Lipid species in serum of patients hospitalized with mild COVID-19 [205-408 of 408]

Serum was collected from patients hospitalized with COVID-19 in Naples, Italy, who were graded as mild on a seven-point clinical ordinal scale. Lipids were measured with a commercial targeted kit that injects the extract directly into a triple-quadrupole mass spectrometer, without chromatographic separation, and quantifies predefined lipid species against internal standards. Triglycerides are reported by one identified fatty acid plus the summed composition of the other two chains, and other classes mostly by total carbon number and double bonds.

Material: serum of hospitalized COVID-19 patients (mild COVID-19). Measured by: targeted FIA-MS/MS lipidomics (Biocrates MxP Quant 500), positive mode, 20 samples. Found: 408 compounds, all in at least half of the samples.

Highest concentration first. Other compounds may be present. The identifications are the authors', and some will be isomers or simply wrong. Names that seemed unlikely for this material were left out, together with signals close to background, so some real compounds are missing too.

• TG 18:2_33:0
• HexCer 18:1;O2/23:0
• TG 18:3_36:1
• PC O-42:5
• DG 14:0_18:1
• TG 20:5_34:2
• TG 20:3_32:1
• TG 16:0_28:1
• TG 18:1_28:1
• PC O-40:2
• PC 36:0
• TG 20:5_36:2
• TG 16:0_30:2
• TG 18:2_38:6
• TG 20:1_34:2
• TG 22:6_32:1
• TG 16:0_33:2
• TG 18:2_33:2
• TG 18:2_36:5
• TG 18:0_32:2
• TG 14:0_32:2
• TG 20:3_32:0
• DG 16:1_18:1
• TG 16:1_33:1
• Cer 18:1;O2/24:1
• TG 22:4_34:2
• TG 16:1_30:1; detected in 19 of 20
• Hex3Cer 18:1;O2/16:0
• DG 18:1_18:3
• PC O-38:0
• PC 34:4
• PC O-40:3
• TG 17:0_36:4
• Cer 18:1;O2/23:0
• TG 18:3_36:4
• TG 18:1_26:0
• TG 20:0_34:1
• TG 18:0_38:6
• TG 18:0_30:0
• HexCer 18:1;O2/16:0
• Cer 18:1;O2/22:0
• PC O-34:0
• TG 20:4_34:3
• PC O-40:1
• DG 18:1_20:2
• TG 20:5_36:3
• TG 20:2_32:1
• HexCer 18:2;O2/24:0
• TG 16:1_38:5
• TG 18:2_34:4
• TG 18:3_34:3
• TG 20:4_32:2
• TG 22:5_32:0
• TG 18:3_30:0
• TG 17:0_32:1; detected in 18 of 20
• DG 18:1_22:6
• TG 20:3_36:4
• DG 18:1_20:3
• HexCer 18:2;O2/22:0
• DG 16:0_20:3
• TG 20:1_31:0
• TG 16:1_36:5
• DG 14:0_18:2
• TG 16:1_38:4
• TG 20:4_30:0
• TG 16:0_40:8
• DG 17:0_18:1
• PC O-36:0
• TG 20:0_32:3
• Hex3Cer 18:1;O2/24:1
• DG 18:1_20:4
• TG 18:1_36:6
• TG 16:0_37:3
• PC O-32:2
• PC O-42:4
• TG 17:1_32:1
• PC O-38:1
• TG 18:2_35:3
• PC 38:1
• TG 18:0_30:1
• TG 14:0_38:4
• TG 14:0_38:5
• TG 16:0_38:1
• TG 18:1_38:7
• DG 16:0_20:4
• TG 14:0_35:1
• TG 18:0_36:5
• Cer 18:2;O2/24:0
• DG 16:0_16:1
• TG 20:3_34:3
• TG 20:3_34:0
• TG 22:5_32:1
• PC 36:6
• TG 16:1_28:0
• Hex2Cer 18:1;O2/24:1
• LPC 26:0
• TG 20:2_32:0
• TG 16:0_28:2
• TG 17:1_36:4
• DG O-16:0_18:1; detected in 17 of 20
• TG 16:0_36:6
• PC 40:3
• Cer 18:1;O2/16:0
• PC 40:1
• TG 20:1_32:1
• CE 22:0
• DG 16:1_18:2
• TG 20:4_36:5
• TG 18:1_33:3
• TG 22:6_34:3
• PC 32:3
• TG 20:0_32:4
• DG 18:2_18:3
• TG 16:1_38:3
• TG 14:0_35:2
• PC 40:2
• TG 17:0_34:3
• DG 16:1_18:0
• DG O-16:0_20:4; detected in 18 of 20
• TG 16:0_38:7
• TG 22:5_34:3
• TG 20:1_34:3
• TG 18:3_35:2
• TG 18:3_38:5
• TG 22:4_32:0; detected in 19 of 20
• CE 22:1; detected in 19 of 20
• Cer 18:2;O2/22:0
• LPC 24:0
• TG 17:1_34:3
• Hex2Cer 18:1;O2/22:0
• TG 20:1_34:0
• HexCer 18:1;O2/20:0
• DG 18:0_20:4; detected in 19 of 20
• TG 20:1_32:2
• CE 14:1
• PC 42:6
• HexCer 18:2;O2/23:0
• Cer 18:0;O2/24:1
• TG 20:2_34:3
• Cer 18:1;O2/25:0
• TG 20:5_34:0
• Cer 18:2;O2/24:1
• PC 42:2
• TG 20:3_32:2
• PC 42:1
• Cer 16:1;O2/22:0
• TG 17:1_36:5
• TG 20:1_30:1
• PC 42:5
• Hex2Cer 18:1;O2/18:0
• Cer 18:1;O2/18:0
• HexCer 18:1;O2/18:0
• Cer 18:0;O2/24:0
• PC 42:4
• Cer 16:1;O2/24:0
• DG 18:2_20:4
• TG 20:4_33:2
• Cer 18:2;O2/23:0
• TG 18:0_38:7
• Cer 18:1;O2/20:0
• TG 18:3_38:6
• TG 20:1_26:1
• Hex2Cer 18:1;O2/24:0
• DG 14:0_14:0
• Cer 18:0;O2/22:0
• Cer 18:0;O2/20:0
• TG 20:1_32:3
• Hex3Cer 18:1;O2/22:0
• TG 20:4_35:3
• Hex3Cer 18:1;O2/18:0
• TG 20:3_36:5
• Cer 18:2;O2/16:0
• TG 22:4_32:2
• Cer 16:1;O2/23:0
• DG 18:1_22:5
• Cer 18:2;O2/18:0
• Hex2Cer 18:1;O2/20:0
• TG 20:2_34:4
• TG 20:2_36:5
• Cer 16:1;O2/18:0
• Cer 18:2;O2/20:0
• HexCer 18:1;O2/26:0
• TG 14:0_39:3; detected in 19 of 20
• HexCer 18:1;O2/18:1
• Cer 16:1;O2/20:0
• TG 18:3_33:2
• Cer 18:1;O2/26:0
• TG 17:1_38:7; detected in 19 of 20
• HexCer 18:1;O2/26:1
• Cer 18:1;O2/14:0
• DG 18:1_20:1
• Cer 18:0;O2/18:0
• Cer 18:1;O2/26:1; detected in 19 of 20
• HexCer 16:1;O2/22:0
• HexCer 16:1;O2/24:0
• Cer 18:1;O2/18:1
• TG 17:1_38:6
• HexCer 18:2;O2/18:0
• HexCer 18:2;O2/20:0
• HexCer 18:2;O2/16:0
• TG 17:1_38:5
• Hex3Cer 18:1;O2/20:0
• Hex2Cer 18:1;O2/26:0; detected in 19 of 20
• Hex2Cer 18:1;O2/26:1